PS 16:0_22:6

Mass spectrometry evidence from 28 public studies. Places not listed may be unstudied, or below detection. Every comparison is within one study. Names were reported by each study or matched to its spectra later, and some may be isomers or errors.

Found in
  liver (Mus musculus)	7 studies
  CHO-K1 cells (Cricetulus griseus)	1 study
  liver (Homo sapiens)	1 study
  LIM1215 cells (Homo sapiens)	1 study
  786-O xenograft tumor (Homo sapiens with Mus musculus)	1 study
  OVCAR-8 cells (Homo sapiens)	1 study
  cerebral cortex (Homo sapiens)	1 study
  gastrocnemius muscle (Mus musculus)	1 study
  striatum (Mus musculus)	1 study
  EO771 cells (Mus musculus)	1 study
  heart (Mus musculus)	1 study
  bone marrow-derived osteoclasts (Mus musculus)	1 study
  skin wound (Mus musculus)	1 study
  spleen B cells (Mus musculus)	1 study
  skin (Mus musculus)	1 study
  hepatocytes (Mus musculus)	1 study
  subcutaneous adipose tissue (Mus musculus)	1 study
  brain (Mus musculus)	1 study
  kidney (Mus musculus)	1 study
  testis (Mus musculus)	1 study
  megakaryocytes (Mus musculus)	1 study
  cerebral cortex (Mus musculus)	1 study
  hippocampus (Mus musculus)	1 study
  liver (Sus scrofa)	1 study

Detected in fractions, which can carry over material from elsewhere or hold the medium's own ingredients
  brain, synaptic junctions (Mus musculus)	1 study
  brain, crude synaptosomal fraction (Rattus norvegicus)	1 study
  brain, synaptosomes (Rattus norvegicus)	1 study
  brain, synaptic junctions (Rattus norvegicus)	1 study

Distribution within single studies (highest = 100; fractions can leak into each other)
  Rattus norvegicus: fractions of brain: synaptic junctions 100, synaptosomes 78, crude synaptosomal fraction 48

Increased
  liver of female mice fed a high-fat, high-fructose, cholesterol-rich diet | hepatocyte PGC-1α4 overexpression vs Alb-Cre control, females on MASLD diet | 2.1-fold (n=10)
  liver of male mice fed a high-fat, high-fructose, cholesterol-rich diet | hepatocyte PGC-1α4 overexpression vs Alb-Cre control, males on MASLD diet | 1.7-fold (n=11)
  liver of male ICR mice | high-fat diet vs control diet | 2.1-fold (n=6)

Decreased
  osteoclasts differentiated with RANKL from mouse bone marrow-derived macrophages | Darapladib vs no inhibitor, both during 5 days of RANKL-induced osteoclast differentiation | 1.6-fold (n=5)
  kidneys of male C57BL/6J mice | ischemia-reperfusion injury (45 days) vs uninjured, young mice | 1.9-fold (n=3)
  kidneys of male C57BL/6J mice | ischemia-reperfusion injury (45 days) vs uninjured, aged mice | 4.2-fold (n=3)
  kidneys of male C57BL/6J mice | aged (12 months) vs young (8 weeks), both after ischemia-reperfusion injury | 2-fold (n=3)

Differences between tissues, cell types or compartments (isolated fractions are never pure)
  Rattus norvegicus brain | synaptosomes vs crude synaptosomal fraction (P2) | 1.6-fold higher (n=8)